**TG 22:6_34:1**

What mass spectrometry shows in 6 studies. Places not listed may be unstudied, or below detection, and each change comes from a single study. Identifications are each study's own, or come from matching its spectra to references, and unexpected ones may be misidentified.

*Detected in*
  N/TERT-1 cells (Homo sapiens)  1 study
  786-O xenograft tumor (Homo sapiens with Mus musculus)  1 study
  blood serum (Homo sapiens)  1 study
  blood plasma (Homo sapiens)  1 study
  breast cancer cell lines (Homo sapiens)  1 study
  EO771 cells (Mus musculus)  1 study

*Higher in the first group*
  palmitoleic acid (5 µM, 2 days) vs DMSO [mouse EO771 breast cancer cells]: 2.3× (n=3)